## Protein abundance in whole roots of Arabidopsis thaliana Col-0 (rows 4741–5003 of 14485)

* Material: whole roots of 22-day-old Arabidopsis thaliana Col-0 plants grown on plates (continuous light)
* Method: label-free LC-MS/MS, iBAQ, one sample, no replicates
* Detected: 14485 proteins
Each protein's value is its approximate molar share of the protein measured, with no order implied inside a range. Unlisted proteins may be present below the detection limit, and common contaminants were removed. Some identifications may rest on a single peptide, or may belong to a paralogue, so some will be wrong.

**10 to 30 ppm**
* ABC transporter B family member 20 (ABCB20) [Q9M3B9]
* Alkaline ceramidase (ACER) [Q94IB9]
* Actin-depolymerizing factor 10 (ADF10) [Q9LQ81]
* Arogenate dehydratase/prephenate dehydratase 2, chloroplastic (ADT2) [Q9SSE7]
* Anaerobic nitrite reductase AHB2 (AHB2) [O24521]
* Potassium channel AKT1 (AKT1) [Q38998]
* AMSH-like ubiquitin thioesterase 3 (AMSH3) [Q5PNU3]
* C-terminal binding protein AN (AN) [O23702]
* AP-5 complex subunit mu (AP5M) [Q8W0Z6]
* Pumilio homolog 6, chloroplastic (APUM6) [Q9C5E7]
* ADP-ribosylation factor-like protein 2 (ARL2) [Q9ZPX1]
* Histone-lysine N-methyltransferase ASHR2 (ASHR2) [Q9ZUM9]
* Probable pectate lyase 1 (At1g04680) [Q940Q1]
* Cysteine proteinases superfamily protein (At1g06260) [AT1G06260]
* U2 small nuclear ribonucleoprotein B'' 2 (At1g06960) [Q8H1S6]
* AT1G08220-like protein (At1g08220) [AT1G08220]
* Cx9C motif-containing protein 4 (At1g09794) [AT1G09794]
* Uncharacterized protein At1g15280 (At1g15280) [AT1G15280]
* Coiled-coil domain-containing protein (At1g16210) [AT1G16210]
* Probable complex I intermediate-associated protein 30 (At1g17350) [Q9LQI7]
* UPF0725 protein At1g23960 (At1g23960) [Q8RXM6]
* T7N9.21 (At1g27150) [AT1G27150]
* Ubiquitin system component Cue protein (At1g27752) [AT1G27752]
* Vacuolar protein sorting-associated protein 55 homolog (At1g32410) [Q9AST6]
* Probable protein phosphatase 2C 10 (At1g34750) [Q9S9Z7]
* At1g42440/F7F22_7 (At1g42440) [AT1G42440]
* SNARE associated Golgi protein family (At1g44960) [AT1G44960]
* Probable protein phosphatase 2C 12 (At1g47380) [Q9FX08]
* Proteasome assembly chaperone (At1g48170) [AT1G48170]
* DHHA1 domain protein (At1g53345) [AT1G53345]
* Uncharacterized protein (At1g55265) [AT1G55265]
* (thale cress) hypothetical protein (At1g62225) [AT1G62225]
* Cytochrome P450 (At1g64950) [AT1G64950]
* GDT1-like protein 5 (At1g68650) [Q9SX28]
* At1g73390 (At1g73390) [AT1G73390]
* (thale cress) hypothetical protein (At2g05260) [AT2G05260]
* Subtilisin-like protease (At2g33585) [AT2G33585]
* Uncharacterized protein At2g34460, chloroplastic (At2g34460) [Q8H124]
* Putative receptor-like protein kinase (At2g37050) [AT2G37050]
* KH domain-containing protein At2g38610 (At2g38610) [Q9ZVI3]
* Thylakoid lumenal 15 kDa protein 1, chloroplastic (At2g44920) [O22160]
* Proline-rich receptor-like kinase, putative (DUF1421) (At3g01560) [AT3G01560]
* Probable transcription factor At3g04930 (At3g04930) [Q9CAV7]
* Histidine-tRNA ligase (At3g10250) [AT3G10250]
* Calcium load-activated calcium channel (At3g12030) [AT3G12030]
* Alpha/beta-Hydrolases superfamily protein (At3g15650) [AT3G15650]
* DNA-directed RNA polymerase subunit beta (At3g16200) [AT3G16200]
* Threonyl and alanyl tRNA synthetase second additional domain-containing protein (At3g16565) [AT3G16565]
* S-adenosyl-L-methionine-dependent methyltransferases superfamily protein (At3g17365) [AT3G17365]
* BTB/POZ domain protein (At3g19920) [AT3G19920]
* AAA-type ATPase family protein / ankyrin repeat family protein (At3g24530) [AT3G24530]
* Water stress and hypersensitive response domain-containing protein (At3g44380) [AT3G44380]
* Uncharacterized protein (At3g50370) [AT3G50370]
* (thale cress) hypothetical protein (At3g51010) [AT3G51010]
* AT3g52570/F22O6_50 (At3g52570) [AT3G52570]
* AT3G52660
* AT3G58110
* (thale cress) hypothetical protein (At3g60810) [AT3G60810]
* Plant/protein (At3g61870) [AT3G61870]
* GDSL esterase/lipase At3g62280 (At3g62280) [Q6NLP7]
* NAD(P)-binding Rossmann-fold superfamily protein (At4g00560) [AT4G00560]
* U3 ribonucleoprotein (Utp) family protein (At4g02400) [AT4G02400]
* Transducin family protein / WD-40 repeat family protein (At4g04940) [AT4G04940]
* At4g08940 (At4g08940) [AT4G08940]
* Serine/threonine-protein phosphatase 2A activator (At4g08960) [AT4G08960]
* (thale cress) hypothetical protein (At4g10140) [AT4G10140]
* Uncharacterized protein AT4g11860 (At4g11860) [AT4G11860]
* At4g12580 (At4g12580) [AT4G12580]
* Cytochrome b561 and DOMON domain-containing protein At4g12980 (At4g12980) [Q9SV71]
* Transmembrane protein (At4g16695) [AT4G16695]
* Major facilitator superfamily protein (At4g19450) [AT4G19450]
* Probable UDP-arabinose 4-epimerase 3 (At4g20460) [Q9SUN3]
* SWIB complex BAF60b domain-containing protein (At4g22360) [AT4G22360]
* Probable aminotransferase TAT4 (At4g23590) [Q8VYP2]
* MACPF domain-containing protein At4g24290 (At4g24290) [Q9STW5]
* Molybdate-anion transporter (At4g27720) [AT4G27720]
* AT4G30720
* ATP-dependent DNA helicase (At4g30780) [AT4G30780]
* (thale cress) hypothetical protein (At4g31130) [AT4G31130]
* DNA topoisomerase (At4g31210) [AT4G31210]
* Metallo-beta-lactamase family protein (At4g33540) [AT4G33540]
* AT4g37660/F19F18_150 (At4g37660) [AT4G37660]
* Uncharacterized protein At5g01610 (At5g01610) [Q9M015]
* HXXXD-type acyl-transferase family protein (At5g07870) [AT5G07870]
* AT5G09840
* Regulator of chromosome condensation (RCC1) family protein (At5g11580) [AT5G11580]
* GPI transamidase component family protein / Gaa1-like family protein (At5g19130) [AT5G19130]
* Probable protein phosphatase 2C 71 (At5g24940) [Q4PSE8]
* Branched-chain-amino-acid aminotransferase-like protein 2 (At5g27410) [Q9ASR4]
* AT5G40660
* AT5G42150
* (thale cress) hypothetical protein (At5g44730) [AT5G44730]
* (thale cress) hypothetical protein (At5g45590) [AT5G45590]
* AT5G47420
* Polypyrimidine tract-binding protein homolog 2 (At5g53180) [Q9FGL9]
* (thale cress) hypothetical protein (At5g53310) [AT5G53310]
* glucan endo-1,3-beta-D-glucosidase (At5g55180) [AT5G55180]
* Glucan endo-1,3-beta-glucosidase 13 (At5g56590) [Q9FJU9]
* Zinc protease PQQL-like (At5g56730) [Q9FJT9]
* Zinc finger CCCH domain-containing protein 64 (At5g56900) [Q84WU9]
* 1-aminocyclopropane-1-carboxylate oxidase homolog 12 (At5g59540) [Q9LTH7]
* P-loop containing nucleoside triphosphate hydrolases superfamily protein (At5g61450) [AT5G61450]
* Hyccin (At5g64090) [AT5G64090]
* Mediator-associated protein 2 (At5g64680) [F4KF27]
* Protein arginine N-methyltransferase 2 (At5g65860) [AT5G65860]
* PI-PLC X domain-containing protein At5g67130 (At5g67130) [Q93XX5]
* Histone-lysine N-methyltransferase ATXR2 (ATXR2) [Q5PP37]
* Serine/threonine protein phosphatase 2A regulatory subunit B''alpha (B''ALPHA) [Q9XGR4]
* Serine/threonine protein phosphatase 2A 59 kDa regulatory subunit B' gamma isoform (B'GAMMA) [Q8RW96]
* Probable beta-1,3-galactosyltransferase 12 (B3GALT12) [Q66GS2]
* E3 ubiquitin ligase BIG BROTHER-related (BBR) [Q9LT17]
* Bax inhibitor 1 (BI-1) [Q9LD45]
* Transcription factor BIM2 (BIM2) [Q9CAA4]
* Inactive LRR receptor-like serine/threonine-protein kinase BIR2 (BIR2) [Q9LSI9]
* DUF21 domain-containing protein At4g33700 (CBSDUF6) [Q8VZI2]
* Copper chaperone for superoxide dismutase, chloroplastic/cytosolic (CCS) [Q9LD47]
* Cell division control protein 48 homolog E (CDC48E) [Q9LZF6]
* Chitin elicitor receptor kinase 1 (CERK1) [A8R7E6]
* Polyadenylate-binding protein-interacting protein 7 (CID7) [O64843]
* CBL-interacting serine/threonine-protein kinase 8 (CIPK8) [Q9STV4]
* Casein kinase 1-like protein 11 (CKL11) [Q39050]
* Chloride channel protein CLC-c (CLC-C) [Q96282]
* Cytochrome c oxidase assembly protein COX11, mitochondrial (COX11) [Q8GWR0]
* Cytochrome c oxidase subunit 6a, mitochondrial (COX6A) [Q9T070]
* Cysteine-rich receptor-like protein kinase 25 (CRK25) [Q9M0X5]
* Cellulose synthase-like protein D3 (CSLD3) [Q9M9M4]
* Cellulose synthase-like protein D5 (CSLD5) [Q9SRW9]
* COP9 signalosome complex subunit 2 (CSN2) [Q8W207]
* Chitinase-like protein 1 (CTL1) [Q9MA41]
* Amine oxidase [copper-containing] alpha 3, peroxisomal (CuAOalpha3) [F4IAX1]
* Carboxylesterase 20 (CXE20) [Q9LVB8]
* Peptidyl-prolyl cis-trans isomerase CYP59 (CYP59) [Q6Q151]
* Peptidyl-prolyl cis-trans isomerase CYP65 (CYP65) [Q9FJX0]
* CYP704A2 [AT2G45510]
* Cytochrome P450 72A14 (CYP72A14) [Q9LUC6]
* CYP72A7 [AT3G14610]
* DDB1- and CUL4-associated factor homolog 1 (DCAF1) [Q9M086]
* Diacylglycerol kinase 5 (DGK5) [Q9C5E5]
* Deoxyhypusine synthase (DHS) [Q9FI94]
* Protein DMP3 (DMP3) [Q9STW3]
* WD repeat-containing protein DWA2 (DWA2) [Q6NPN9]
* Elongator complex protein 4 (ELP4) [Q9C778]
* Pentatricopeptide repeat-containing protein At3g49240, mitochondrial (EMB1796) [Q9M3A8]
* Endonuclease 1 (ENDO1) [Q9SXA6]
* Cytosolic endo-beta-N-acetylglucosaminidase 1 (ENGASE1) [F4JZC2]
* ENH1 [AT5G17170]
* PX domain-containing protein EREL1 (EREL1) [F4JTJ2]
* ESP1 [AT1G73840]
* Pre-mRNA-splicing factor ATP-dependent RNA helicase DEAH1 (ESP3) [Q8VY00]
* Expansin-A7 (EXPA7) [Q9LN94]
* Peptidyl-prolyl cis-trans isomerase FKBP65 (FKBP65) [Q9FJL3]
* Filament-like plant protein 6 (FPP6) [Q9C698]
* Alpha-L-fucosidase 1 (FUC1) [Q8GW72]
* Mannosyl-oligosaccharide glucosidase GCS1 (GCS1) [F4HTM3]
* ATPase GET3C (GET3C) [Q5XF80]
* Protein GID8 homolog (GID8) [Q84WK5]
* GBF-interacting protein 1-like (GIP1L) [A4FVR1]
* Glycolate oxidase 2 (GLO2) [Q9LRS0]
* GCN5-related N-acetyltransferase 9 (GNAT9) [Q8S8E7]
* Guanine nucleotide-binding protein alpha-1 subunit (GPA1) [P18064]
* GPT [AT2G41490]
* Protein GRIP (GRIP) [Q8S2T0]
* Glutathione S-transferase U9 (GSTU9) [Q9FUT0]
* Probable L-gulonolactone oxidase 6 (GULLO6) [O81032]
* Heavy metal-associated isoprenylated plant protein 39 (HIPP39) [O03982]
* High mobility group B protein 3 (HMGB3) [P93047]
* Hydroxyproline O-arabinosyltransferase 2 (HPAT2) [Q494Q2]
* Glyoxylate/hydroxypyruvate reductase HPR3 (HPR3) [Q9LE33]
* Transcription factor HY5-like (HYH) [Q8W191]
* Protein INVOLVED IN DE NOVO 2 (IDN2) [Q8VZ79]
* Indole glucosinolate O-methyltransferase 2 (IGMT2) [Q9LPU7]
* Alkaline/neutral invertase E, chloroplastic (INVE) [Q9FK88]
* Laccase-4 (IRX12) [O80434]
* Transcriptional elongation regulator MINIYO (IYO) [Q8GYU3]
* RNA polymerase II transcriptional coactivator KELP (KELP) [O65155]
* Transcription factor KUA1 (KUA1) [Q9LVS0]
* Laccase-5 (LAC5) [Q9SIY8]
* Protein LPA3 (LPA3) [Q8H0W0]
* Non-specific lipid transfer protein GPI-anchored 12 (LTPG12) [Q9ZVC7]
* DNA replication licensing factor MCM6 (MCM6) [F4KAB8]
* Protein MET1, chloroplastic (MET1) [Q94BS2]
* Adrenodoxin-like protein 1, mitochondrial (MFDX1) [Q9M0V0]
* WD-40 repeat-containing protein MSI3 (MSI3) [O22469]
* Mechanosensitive ion channel protein 9 (MSL9) [Q84M97]
* NAC domain containing protein 52 (NAC052) [Q9SQY0]
* Protein NCA1 (NCA1) [Q9M2V1]
* NifU-like protein 1, chloroplastic (NIFU1) [Q93W77]
* Aquaporin NIP1-2 (NIP1-2) [Q8LFP7]
* Protein NUCLEOLAR FACTOR 1 (NOF1) [Q8H1E7]
* DNA-directed RNA polymerase II subunit 7 (NRPB7) [P38421]
* Nudix hydrolase 2 (NUDT2) [Q94B74]
* Nuclear pore complex protein NUP1 (NUP1) [Q9CAF4]
* Nuclear pore complex protein NUP85 (NUP85) [Q8RXH2]
* Outer envelope protein 61 (OEP61) [B7ZWR6]
* Outer envelope protein 64, mitochondrial (OM64) [F4KCL7]
* Hyperosmolality-gated Ca2+ permeable channel 2.4 (OSCA2.4) [F4I248]
* Methionine--tRNA ligase, chloroplastic/mitochondrial (OVA1) [Q9M2T9]
* Lysine--tRNA ligase, chloroplastic/mitochondrial (OVA5) [Q9LJE2]
* Delta-1-pyrroline-5-carboxylate synthase A (P5CSA) [P54887]
* Proteasome subunit beta type-3-B (PBC2) [O81153]
* Probable serine/threonine-protein kinase PBL11 (PBL11) [P43293]
* Pentatricopeptide repeat-containing protein At2g15690, mitochondrial (PCMP-H66) [Q9ZQE5]
* Plant cysteine oxidase 3 (PCO3) [Q1G3U6]
* Pyruvate decarboxylase 3 (PDC3) [Q9M039]
* Plasmodesmata-located protein 2 (PDLP2) [Q6NM73]
* 15-cis-phytoene desaturase, chloroplastic/chromoplastic (PDS) [Q07356]
* CHD3-type chromatin-remodeling factor PICKLE (PKL) [Q9S775]
* Phospholipase D alpha 2 (PLDALPHA2) [Q9SSQ9]
* Protein PHLOEM UNLOADING MODULATOR (PLM) [Q9XIG2]
* Patatin-like protein 2 (PLP2) [O48723]
* Pectinesterase inhibitor 9 (PMEI9) [Q9SI72]
* Polyribonucleotide nucleotidyltransferase 1, chloroplastic (PNP1) [Q8GZQ3]
* Peptide chain release factor PrfB2, chloroplastic (PRFB2) [F4I532]
* Phosphoribosylglycinamide formyltransferase, chloroplastic (PUR3) [P52422]
* Abscisic acid receptor PYL4 (PYL4) [O80920]
* Ras-related protein RABG2 (RABG2) [Q9SJ11]
* Ras-related protein RABG3b (RABG3B) [O04157]
* DNA repair protein recA homolog 1, chloroplastic (RECA) [Q39199]
* Replication factor C subunit 1 (RFC1) [Q9C587]
* 18S rRNA (guanine-N(7))-methyltransferase RID2 (RID2) [Q9LVD0]
* Large ribosomal subunit protein uL29w (RPL35D) [Q9LZ41]
* Serine/arginine-rich splicing factor RS31 (RS31) [P92964]
* Subtilisin-like protease SBT2.1 (SBT2.1) [Q9SA75]
* Coiled-coil domain-containing protein SCD2 (SCD2) [Q8RWD5]
* Serine/arginine-rich SC35-like splicing factor SCL33 (SCL33) [Q9SEU4]
* Serine carboxypeptidase-like 25 (SCPL25) [Q8L9Y0]
* SCY1-like protein 2 B (SCYL2B) [Q9C9H8]
* S-protein homolog 3 (SPH3) [Q9FMQ4]
* Serine protease SPPA, chloroplastic (SPPA) [Q9C9C0]
* Squalene synthase 1 (SQS1) [P53799]
* Serine/arginine-rich splicing factor SR30 (SR30) [Q9XFR5]
* Signal recognition particle 9 kDa protein (SRP9) [Q9SMU7]
* Delta(7)-sterol-C5(6)-desaturase 1 (STE1) [Q39208]
* Probable glycosyltransferase STELLO2 (STL2) [Q9SCN0]
* Serine/threonine-protein kinase STN8, chloroplastic (STN8) [Q9LZV4]
* Sugar transport protein 13 (STP13) [Q94AZ2]
* Rhodanese-like domain-containing protein 11, chloroplastic (STR11) [Q0WWT7]
* Sucrose synthase 2 (SUS2) [Q00917]
* Sucrose synthase 5 (SUS5) [F4K5W8]
* Protein SLOW WALKER 2 (SWA2) [F4IDC2]
* Syntaxin-61 (SYP61) [Q946Y7]
* Protein trichome birefringence-like 41 (TBL41) [F4IWA8]
* Transcription factor TCP8 (TCP8) [Q9C518]
* Protein THYLAKOID FORMATION 1, chloroplastic (THF1) [Q9SKT0]
* Hydroxyethylthiazole kinase (THIM) [Q9LIQ4]
* Transmembrane 9 superfamily member 10 (TMN10) [Q8RWW1]
* Microtubule-associated protein TORTIFOLIA1 (TOR1) [Q9T041]
* Protein TORMOZ EMBRYO DEFECTIVE (TOZ) [Q9LFE2]
* Topless-related protein 1 (TPR1) [Q0WV90]
* TPR4 [AT1G04530]
* TRM11 [AT3G26410]
* 3-dehydrosphinganine reductase TSC10A (TSC10A) [Q0WRJ2]
* Uridine/cytidine kinase UKL1, chloroplastic (UKL1) [Q9FKS0]
* UNE11 [AT4G00080]
* CMP-sialic acid transporter 3 (UTR6) [Q9C5H6]
* Protein CTR9 homolog (VIP6) [B5X0I6]
* Vacuolar protein sorting-associated protein 35A (VPS35A) [Q7X659]
* Vacuolar protein sorting-associated protein 36 (VPS36) [Q9FF81]
* B3 domain-containing transcription factor VRN1 (VRN1) [Q8L3W1]
* WPP domain-interacting tail-anchored protein 1 (WIT1) [Q8L7E5]
* Probable serine/threonine-protein kinase WNK4 (WNK4) [Q9LVL5]
* Xyloglucan 6-xylosyltransferase 1 (XXT1) [Q9LZJ3]
* Probable xyloglucan 6-xylosyltransferase 5 (XXT5) [Q9CA75]